Metabolites in spent chemically defined medium of parental Lactiplantibacillus plantarum

A wild-type lactic acid bacterium, Lactiplantibacillus plantarum, was grown alone in a chemically defined medium supplemented with amino acids. It was sampled at mid-exponential phase, and the filtered culture medium was analysed by gas chromatography–mass spectrometry. The strain is the unevolved parent of isolates obtained by co-evolving it with a riboflavin-requiring yeast to raise vitamin secretion. The targeted panel covers amino acids, organic acids of central metabolism, nucleobases and a sugar phosphate, each confirmed against a reference standard.

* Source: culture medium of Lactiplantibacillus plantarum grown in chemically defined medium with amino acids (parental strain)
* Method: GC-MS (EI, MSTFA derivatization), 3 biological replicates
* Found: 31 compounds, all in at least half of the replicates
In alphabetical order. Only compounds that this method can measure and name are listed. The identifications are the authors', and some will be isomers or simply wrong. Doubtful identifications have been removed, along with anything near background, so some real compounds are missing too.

* 2-Hydroxyglutaric acid
* 2-Oxoglutaric acid
* Adenine
* Alanine
* Arginine
* Asparagine
* Aspartic acid
* Citric acid
* Cysteine
* Fumaric acid
* Glutamic acid
* Glutamine
* Glycine
* Histidine
* Isoleucine
* Lactic acid
* Leucine
* Lysine
* Malic acid
* Methionine
* Phenylalanine
* Proline
* Pyruvic acid
* Ribose 5-phosphate: seen in 2 of 3
* Serine
* Succinic acid
* Threonine
* Tryptophan
* Tyrosine
* Uracil
* Valine

Most compounds on this panel are amino acids, which the medium supplies. They appear alongside lactic acid, the main fermentation product of this bacterium on glucose, and several tricarboxylic acid cycle intermediates. Because the sample is spent medium, a compound's level reflects both what the medium contained and what the bacteria took up or released.